Title: Small molecules identified in solvent fractions of a yerba mate (Ilex paraguariensis) leaf water extract

Dried commercial yerba mate leaves were ground and steeped in cold water. The extract was dialyzed and freeze-dried, then split with 10–90% methanol or acetonitrile into soluble and insoluble fractions. The fractions were tested for growth inhibition of methicillin-resistant and methicillin-sensitive Staphylococcus aureus and profiled by GC-MS after trimethylsilyl derivatization.

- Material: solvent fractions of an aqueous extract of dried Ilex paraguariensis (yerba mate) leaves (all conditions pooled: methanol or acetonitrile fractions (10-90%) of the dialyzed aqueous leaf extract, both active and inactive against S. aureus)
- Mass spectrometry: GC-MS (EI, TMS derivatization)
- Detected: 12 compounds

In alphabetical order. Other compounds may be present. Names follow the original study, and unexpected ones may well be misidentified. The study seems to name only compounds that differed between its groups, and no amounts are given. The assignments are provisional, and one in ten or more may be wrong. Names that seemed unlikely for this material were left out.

3,4-Dihydroxybenzaldehyde; 3-O-Feruloylquinic acid; 5-Hydroxypipecolic acid; Caffeic acid; Chlorogenic acid; Citric acid; Cryptochlorogenic acid; Glycolic acid; Kaempferol; Neochlorogenic acid; Quercetin; Quinic acid.

The named compounds are mostly phenolics typical of yerba mate. They include chlorogenic acid and its neo- and crypto- isomers, a feruloylquinic acid, caffeic acid, 3,4-dihydroxybenzaldehyde and the flavonols quercetin and kaempferol, along with quinic acid, the non-phenolic acid moiety of the chlorogenic acids. Identification was attempted only for features that differed between antibacterial and inactive fractions, so this is a short, selective list rather than a survey of the extract.